# D-Urobilin

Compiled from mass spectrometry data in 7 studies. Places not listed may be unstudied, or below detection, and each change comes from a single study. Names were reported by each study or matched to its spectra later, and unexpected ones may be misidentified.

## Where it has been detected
• feces (Homo sapiens); 3 studies
• cecal contents (Mus musculus); 2 studies
• feces (Felis catus); 1 study
• feces (Mus musculus); 1 study

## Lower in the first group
• antibiotic treatment vs untreated, in feces of female C57BL/6J mice: quantified only in control (n=8)